**Metabolites in Escherichia coli BL21(DE3) cells without an expression plasmid, grown in LB**

Cells of the common protein-expression host E. coli BL21(DE3), carrying no plasmid, were grown in LB broth, shifted to 20 °C without any inducer, then quenched in cold methanol. Intracellular metabolites were extracted and measured by gas chromatography–mass spectrometry after chemical derivatization. This strain is the plasmid-free control in a study of the metabolic burden of recombinant protein production.

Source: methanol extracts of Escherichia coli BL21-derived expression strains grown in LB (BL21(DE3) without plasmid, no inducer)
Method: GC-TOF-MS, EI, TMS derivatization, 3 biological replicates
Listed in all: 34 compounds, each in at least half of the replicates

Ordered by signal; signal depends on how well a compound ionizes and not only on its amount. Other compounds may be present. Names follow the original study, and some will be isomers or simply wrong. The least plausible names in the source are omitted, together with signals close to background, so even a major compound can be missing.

| Rank | Metabolite |
| --- | --- |
| 1 | Glycerol |
| 2 | Leucine |
| 3 | Phenylalanine |
| 4 | Isoleucine |
| 5 | Valine |
| 6 | Glutamine |
| 7 | Methionine |
| 8 | Phosphate |
| 9 | Putrescine |
| 10 | Uracil |
| 11 | Tyrosine |
| 12 | Palmitic acid |
| 13 | Adenosine |
| 14 | Tryptophan |
| 15 | Ornithine |
| 16 | Aspartic acid |
| 17 | Stearic acid |
| 18 | Inosine |
| 19 | Citric acid |
| 20 | Guanosine |
| 21 | Threonine |
| 22 | GABA |
| 23 | Hypoxanthine |
| 24 | Adenine |
| 25 | Proline |
| 26 | Lactic acid |
| 27 | 2-Hydroxyglutaric acid |
| 28 | Nicotinic acid |
| 29 | Alanine |
| 30 | Malic acid |
| 31 | Pseudouridine |
| 32 | Serine |
| 33 | Pyrophosphate |
| 34 | beta-Alanine |

Amino acids fill most of the top of the list, led by leucine, phenylalanine and isoleucine, alongside glycerol and phosphate. LB is a peptide-rich medium, so some of the free amino acid signal may come from the medium.